**Metabolites detected in canola (Brassica napus) leaf mesophyll cells before bicarbonate exposure**

Mesophyll cells, the main photosynthetic cell type of leaves, were isolated from fully expanded leaves of seven-week-old canola plants using an enzymatic protoplast-style procedure that includes a sucrose step. These are the untreated starting samples of a time course in which 1 mM sodium bicarbonate was added to mimic elevated CO2. Metabolites were measured with a targeted LC-MS/MS panel built from authentic standards, together with GC-MS profiling.

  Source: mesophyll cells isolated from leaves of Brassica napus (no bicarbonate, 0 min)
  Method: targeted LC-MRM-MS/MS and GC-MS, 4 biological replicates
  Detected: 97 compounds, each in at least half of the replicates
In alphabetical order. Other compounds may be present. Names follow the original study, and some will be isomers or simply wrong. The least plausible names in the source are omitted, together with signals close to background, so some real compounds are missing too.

  1-Aminocyclopropanecarboxylic acid
  2-Isopropylmalic acid
  2-Oxo-4-methylthiobutanoic acid
  3-Methyl-2-oxobutanoic acid
  4-Hydroxybenzoic acid
  5'-Methylthioadenosine
  Adenine
  Adenosine
  Agmatine
  Alanine
  Allantoin
  Anthranilic acid
  Arginine
  Asparagine
  Aspartic acid
  Benzoic acid
  Caffeic acid
  Chlorogenic acid
  Chlorophyll a
  Cinnamic acid
  cis-Aconitic acid
  Citrulline
  Coniferyl aldehyde
  Coumaric acid
  Cyanidin
  Cystathionine
  Cysteine
  Cytidine
  Cytosine
  Dehydroascorbic acid
  Dihydroorotic acid
  Dihydrophaseic acid
  Ferulic acid
  FMN
  Folic acid
  Fructose
  Fumaric acid
  Galactinol
  Galactose
  Galacturonic acid
  gamma-Glu-Cys
  Glucosamine 6-phosphate
  Glucose
  Glucose 6-phosphate
  Glucuronic acid
  Glutamic acid
  Glutamine
  Glutathione
  Glycerol
  Glycolic acid
  Guanine
  Guanosine
  Homocysteine
  Homogentisic acid
  Homomethionine
  Hypoxanthine
  Indole-3-acetic acid
  Inosine
  Isoleucine
  Jasmonic acid
  Leucine
  Lysine
  Malic acid
  Malonic acid
  Maltose
  Methionine
  Nicotinamide
  Nicotinic acid
  O-Acetylserine
  Octacosanol
  Ornithine
  Orotic acid
  Oxalic acid
  Palmitic acid
  Phenylalanine
  Phenylpyruvic acid
  Phosphoserine
  Putrescine
  Pyridoxal 5'-phosphate
  Pyridoxine
  Pyroglutamic acid
  Quinolinic acid
  Raffinose
  Riboflavin
  Ribose 5-phosphate
  Salicylic acid
  Shikimic acid
  Spermidine
  Spermine
  Stearic acid
  Succinic acid
  Sucrose
  Syringic acid
  Thiamine
  Threitol
  Threonine
  Thymidine

The list spans primary metabolism (amino acids, sugars, organic acids of the TCA cycle), chlorophyll a, and phenylpropanoids such as cinnamic, coumaric, caffeic, ferulic and chlorogenic acids. Homomethionine and 2-oxo-4-methylthiobutanoic acid are intermediates of methionine chain elongation, which supplies the aliphatic glucosinolates typical of Brassica. Because sucrose was used during cell isolation, its detection may partly reflect the preparation medium.